PC 40:10

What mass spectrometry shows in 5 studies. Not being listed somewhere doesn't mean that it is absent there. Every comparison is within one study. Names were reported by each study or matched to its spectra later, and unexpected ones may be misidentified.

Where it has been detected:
copepodite (Calanus helgolandicus with Calanus finmarchicus) | 1 study
cultured cells (Chaetoceros tenuissimus) | 1 study
blood plasma (Gadus morhua) | 1 study
ovary (Mytilus edulis) | 1 study
testis (Mytilus edulis) | 1 study
ocean water column (microbial community) | 1 study

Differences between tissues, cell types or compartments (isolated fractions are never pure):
Mytilus edulis; ovary vs testis: 2× higher (n=43)